Ile-Ala

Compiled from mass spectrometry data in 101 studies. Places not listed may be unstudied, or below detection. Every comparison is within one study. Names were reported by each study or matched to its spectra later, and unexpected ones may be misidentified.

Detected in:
- feces (Mus musculus)  12 studies
- feces (Homo sapiens)  9 studies
- colon contents (Mus musculus)  5 studies
- cecal contents (Mus musculus)  4 studies
- liver (Mus musculus)  4 studies
- blood serum (Rattus norvegicus)  4 studies
- rumen fluid (Bos taurus)  3 studies
- rumen fluid (Capra hircus)  2 studies
- liver (Eleutheronema tetradactylum)  2 studies
- cecal contents (Gallus gallus)  2 studies
- saliva (Homo sapiens)  2 studies
- intestinal contents (Larimichthys crocea)  2 studies
- colon (Mus musculus)  2 studies
- longissimus dorsi muscle (Ovis aries)  2 studies
- intestinal contents (Acrossocheilus fasciatus)  1 study
- cultured cells (Alexandrium pacificum)  1 study
- whole body (Anopheles coluzzii with Plasmodium falciparum)  1 study
- hindgut (Apis mellifera)  1 study
- leaf (Arabidopsis thaliana)  1 study
- leaf (Arabidopsis thaliana with Botrytis cinerea)  1 study
- whole plant (Arabidopsis thaliana)  1 study
- fruiting body (Auricularia heimuer)  1 study
- midgut (Bombyx mori)  1 study
- jejunum (Bos grunniens)  1 study
- jejunum (Bos grunniens with Escherichia coli)  1 study
- jejunum (Bos grunniens with Escherichia coli with Pediococcus pentosaceus)  1 study
- rectal contents (Bos taurus)  1 study
- blood serum (Bos taurus)  1 study
- feces (Bos taurus)  1 study
- leaf (Camellia sinensis)  1 study
- tea infusion (Camellia sinensis)  1 study
- skeletal muscle (Capra hircus)  1 study
- seed (Chenopodium formosanum)  1 study
- seed (Chenopodium quinoa)  1 study
- leaf (Chimonobambusa quadrangularis)  1 study
- tuber (Dioscorea polystachya)  1 study
- brain (Eleutheronema tetradactylum)  1 study
- cecum (Gallus gallus)  1 study
- blood plasma (Homo sapiens)  1 study
- colorectal tumor (Homo sapiens)  1 study
- stomach (Homo sapiens)  1 study
- breast milk (Homo sapiens)  1 study
- urine (Homo sapiens)  1 study
- colorectum (Homo sapiens)  1 study
- cultured cells (Klebsiella pneumoniae)  1 study
- feces (Mus musculus with Saccharomyces boulardii)  1 study
- stomach (Mus musculus)  1 study
- feces (Ovis aries)  1 study
- blood serum (Ovis aries)  1 study
- rumen contents (Ovis aries)  1 study
- mycelium (Penicillium italicum)  1 study
- cultured cells (Pseudomonas aeruginosa)  1 study
- esophagus (Rattus norvegicus)  1 study
- blood plasma (Rattus norvegicus)  1 study
- feces (Rattus norvegicus)  1 study
- intestine (Seriola dumerili)  1 study
- intestinal contents (Siniperca chuatsi)  1 study
- fruit (Solanum lycopersicum)  1 study
- cultured cells (Staphylococcus aureus)  1 study
- biceps femoris muscle (Sus scrofa)  1 study
- colon contents (Sus scrofa)  1 study
- jejunum (Sus scrofa)  1 study
- longissimus dorsi muscle (Sus scrofa)  1 study
- mycelium (Verticillium dahliae)  1 study
- pasture forage (microbial community)  1 study
- fermented vegetable (microbial community with Brassica napus with Allium chrysanthum)  1 study
- stinky tofu brine (microbial community with Glycine max)  1 study

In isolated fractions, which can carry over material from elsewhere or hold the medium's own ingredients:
- cultured cells, extracellular vesicles (Alicyclobacillus acidoterrestris)  1 study
- cell suspension culture, soluble fraction (Arabidopsis thaliana)  1 study
- cultured cells, culture medium (Enterococcus faecium)  1 study
- cultured cells, culture medium (Limosilactobacillus fermentum)  1 study
- cultured cells, culture medium (Rhizopus microsporus)  1 study

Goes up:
- DSS-induced colitis vs healthy control, in colon tissue of male C57BL/6 mice: 4.3x (n=6)
- fermentation day 5 vs day 0, in Huang Suan fermented vegetable made from young rapeseed pods and Allium chrysanthum: 1.7x (n=3)
- fermentation day 10 vs day 0, in Huang Suan fermented vegetable made from young rapeseed pods and Allium chrysanthum: 2.4x (n=3)
- fermentation day 15 vs day 0, in Huang Suan fermented vegetable made from young rapeseed pods and Allium chrysanthum: 2.3x (n=3)
- fermentation day 20 vs day 0, in Huang Suan fermented vegetable made from young rapeseed pods and Allium chrysanthum: 2.5x (n=3)
- 15 days vs 0 days of fermentation, in Changsha stinky tofu fermentation brine: 5.5x (n=6)
- 30 days vs 0 days of fermentation, in Changsha stinky tofu fermentation brine: 4.3x (n=6)
- 45 days vs 0 days of fermentation, in Changsha stinky tofu fermentation brine: 27x (n=6)
- 60 days vs 0 days of fermentation, in Changsha stinky tofu fermentation brine: 21x (n=6)
- 120 vs 90 days after planting, in tubers of 'Tiegun' yam (Dioscorea polystachya): 8.3x (n=6)
- 150 vs 90 days after planting, in tubers of 'Tiegun' yam (Dioscorea polystachya): 10x (n=6)
- 180 vs 90 days after planting, in tubers of 'Tiegun' yam (Dioscorea polystachya): 50x (n=6)

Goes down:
- post-cholecystectomy diarrhea vs healthy, in human stool: 2.1x (n=17)